Streptococcus pneumoniae blood isolate 4496 (serotype 1): cellular metabolites in galactose versus glucose medium, GC-MS

Cells of a serotype 1 pneumococcal blood isolate were grown in the chemically defined medium RPMI with 0.5% galactose or 0.5% glucose as the added sugar, harvested in mid-exponential phase, washed in cold saline and extracted for targeted GC-MS. Pneumococci have no respiratory chain or complete TCA cycle and rely on fermenting sugars through glycolysis. Glucose enters glycolysis directly, while galactose, which is abundant in host mucin glycans, must first pass through the Leloir or tagatose 6-phosphate pathways.

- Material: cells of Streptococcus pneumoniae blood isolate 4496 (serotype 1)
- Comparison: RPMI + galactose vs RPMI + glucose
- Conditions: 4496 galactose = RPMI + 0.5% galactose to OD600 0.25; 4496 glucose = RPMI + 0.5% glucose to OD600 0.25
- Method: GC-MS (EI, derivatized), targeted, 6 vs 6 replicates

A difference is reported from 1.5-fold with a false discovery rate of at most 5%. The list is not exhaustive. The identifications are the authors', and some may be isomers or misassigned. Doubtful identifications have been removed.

Of 56 compounds tested, 2 were higher and none lower in “4496 galactose” than in “4496 glucose”.

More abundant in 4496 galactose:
3-Phosphoglyceric acid: 2.3×, 6/6 agree, q=0.02; 2-Phosphoglyceric acid: 2.2×, 6/6 agree, q=0.02.

Both differences concern neighbouring intermediates of lower glycolysis, 3-phosphoglycerate and 2-phosphoglycerate, and each is roughly twice as high in galactose-grown cells.